Fecal metabolites of hypertensive mice gavaged with Dubosiella newyorkensis versus buffer

Mice made hypertensive with the nitric oxide synthase inhibitor L-NAME and a high-salt diet were gavaged daily from weeks 8 to 13. One group received live Dubosiella newyorkensis DSM103457, a gut bacterium of the family Erysipelotrichaceae, and the other received buffer. Colonic feces were then compared by reverse-phase LC-MS in positive ion mode.

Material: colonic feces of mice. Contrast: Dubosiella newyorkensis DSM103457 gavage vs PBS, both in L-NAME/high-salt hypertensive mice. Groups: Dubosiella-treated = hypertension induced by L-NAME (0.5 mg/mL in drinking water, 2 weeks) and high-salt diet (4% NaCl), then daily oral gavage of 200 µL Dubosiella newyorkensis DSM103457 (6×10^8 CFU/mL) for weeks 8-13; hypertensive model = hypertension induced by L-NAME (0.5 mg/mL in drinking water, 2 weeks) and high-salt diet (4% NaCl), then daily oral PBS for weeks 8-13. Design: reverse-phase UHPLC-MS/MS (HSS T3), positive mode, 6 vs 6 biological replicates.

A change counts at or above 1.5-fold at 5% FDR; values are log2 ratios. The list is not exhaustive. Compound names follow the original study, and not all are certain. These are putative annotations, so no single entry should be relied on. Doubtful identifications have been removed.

Of 54 compounds tested, 2 were higher and 6 lower in “Dubosiella-treated” than in “hypertensive model”.

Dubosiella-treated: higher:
compound	log2_fold_change	replicates_agreeing
Inosine	+1.4	6/6
Ser-Leu	+1.0	6/6

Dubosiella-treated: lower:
name	log2_fold_change	replicates_agreeing
Stercobilin	-5.0	6/6
7-Ketolithocholic acid	-2.3	6/6
Biotin	-2.1	6/6
N1-Acetylspermidine	-1.3	6/6
Thymidine	-1.2	6/6
Thymine	-1.0	6/6

Stercobilin and 7-ketolithocholic acid, both made by gut bacteria from host bile pigments and bile acids, are lower after Dubosiella gavage. The shifts in inosine, thymidine and N1-acetylspermidine run opposite to the differences between hypertensive and normotensive mice.